Lipids annotated in human serum from breast cancer patients and healthy controls (reverse-phase LC-MS/MS, negative ion mode)

Serum from women with breast cancer and from healthy volunteers was extracted with methyl tert-butyl ether and methanol and analysed by reverse-phase liquid chromatography with tandem mass spectrometry in negative ion mode. Lipids were annotated with LipidIN, which matches spectra against a hierarchical in-silico fragmentation library and uses relative retention time within each lipid class to reject unlikely annotations. Names are given at the level of the individual fatty acyl chains and are reported for the cohort as a whole, with no amounts.

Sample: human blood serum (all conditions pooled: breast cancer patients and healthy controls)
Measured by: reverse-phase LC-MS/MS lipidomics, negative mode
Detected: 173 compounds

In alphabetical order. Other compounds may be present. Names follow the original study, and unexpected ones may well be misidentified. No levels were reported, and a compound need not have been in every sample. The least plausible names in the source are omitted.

Arachidic acid
Behenic acid
Cer 18:0;O2/24:0
Cer 18:0;O2/24:1
Cer 18:1;O2/16:0
Cer 18:1;O2/18:0
Cer 18:1;O2/22:0
Cer 18:1;O2/23:0
Cer 18:1;O2/24:0
Cer 18:1;O2/24:1
Cer 18:2;O2/16:0
Cer 18:2;O2/24:0
Cer 18:2;O2/24:1
FA 14:1
FA 16:1
FA 17:1
FA 18:1
FA 18:2
FA 18:3
FA 20:1
FA 20:2
FA 20:3
FA 20:4
FA 20:5
FA 22:1
FA 22:4
FA 22:5
FA 22:6
FA 24:1
Heptadecanoic acid
HexCer 18:1;O2/16:0
HexCer 18:1;O2/20:0
HexCer 18:1;O2/22:0
HexCer 18:1;O2/23:0
HexCer 18:1;O2/24:0
HexCer 18:1;O2/24:1
Lauric acid
Lignoceric acid
LPC 14:0
LPC 15:0
LPC 16:0
LPC 16:1
LPC 17:0
LPC 18:3
LPC 20:0
LPC 20:1
LPC 20:3
LPC 22:0
LPC 22:5
LPC O-16:1
LPC O-18:0
LPC O-18:1
LPE 15:0
LPE 16:0
LPE 17:0
LPE 18:0
LPE 18:1
LPE 18:2
LPE 20:3
LPE 20:4
LPE 20:5
LPE 22:4
LPE 22:5
LPE 22:6
LPE O-16:1
LPE O-18:1
LPI 16:0
LPI 18:0
LPI 18:1
LPI 20:3
LPI 20:4
Myristic acid
Palmitic acid
PC 14:0_16:0
PC 14:0_18:1
PC 14:0_18:2
PC 15:0_16:0
PC 15:0_18:1
PC 15:0_18:2
PC 16:0_16:0
PC 16:0_16:1
PC 16:0_18:0
PC 16:0_18:1
PC 16:0_18:2
PC 16:0_18:3
PC 16:0_20:3
PC 16:0_20:4
PC 16:0_20:5
PC 16:0_22:5
PC 16:0_22:6
PC 16:1_18:1
PC 16:1_18:2
PC 17:0_18:1
PC 17:0_18:2
PC 18:0_18:1
PC 18:0_18:2
PC 18:0_20:3
PC 18:0_20:4
PC 18:0_20:5
PC 18:0_22:5
PC 18:0_22:6
PC 18:1_18:2
PC 18:1_20:4
PC 18:1_22:6
PC 18:2_18:2
PC 18:2_20:4
PE 16:0_18:1
PE 16:0_18:2
PE 16:0_20:4
PE 16:0_22:6
PE 18:0_18:1
PE 18:0_18:2
PE 18:0_20:3
PE 18:0_20:4
PE 18:0_22:5
PE 18:0_22:6
PE 18:1_18:1
PE 18:1_20:4
PE 18:1_22:6
PE 18:2_18:1 or PE 18:1_18:2
PE 18:2_18:2
PE 18:2_20:4
PE O-16:0_18:1
PE O-16:0_18:2
PE O-16:0_20:3
PE O-16:0_22:4
PE O-16:0_22:6
PE O-16:1_18:1
PE O-16:1_18:2
PE O-16:1_20:3
PE O-16:1_20:4
PE O-16:1_20:5
PE O-16:1_22:4
PE O-16:1_22:5
PE O-16:1_22:6
PE O-18:0_20:3
PE O-18:0_22:4
PE O-18:1_16:0
PE O-18:1_18:1
PE O-18:1_18:2
PE O-18:1_20:3
PE O-18:1_20:4
PE O-18:1_22:4
PE O-18:1_22:5
PE O-18:1_22:6
PG 16:0_18:1
PG 16:0_18:2
PG 18:0_18:1
PG 18:0_18:2
PG 18:1_18:1
PI 16:0_18:1
PI 16:0_18:2
PI 16:0_20:3
PI 16:0_20:4
PI 16:0_22:6
PI 18:0_18:1
PI 18:0_18:2
PI 18:0_20:3
PI 18:0_20:4
PI 18:0_22:4
PI 18:0_22:5
PI 18:0_22:6
PI 18:1_18:1
PI 18:1_18:2
PI 18:1_20:4
SM 18:0;O2/16:0
SM 18:1;O2/14:0
SM 18:1;O2/16:0
SM 18:1;O2/18:1
SM 18:1;O2/22:0
SM 18:1;O2/24:0
SM 18:2;O2/16:0
Stearic acid

The list spans the major circulating lipid classes: phosphatidylcholines, phosphatidylethanolamines including many ether (plasmalogen-type) species, phosphatidylinositols, their lyso forms, sphingomyelins, ceramides, hexosylceramides and free fatty acids. Most phosphatidylcholines pair 16:0 or 18:0 with chains such as 18:1, 18:2, 20:4 and 22:6, as expected for lipoprotein phospholipids. Phosphatidylglycerols are also listed.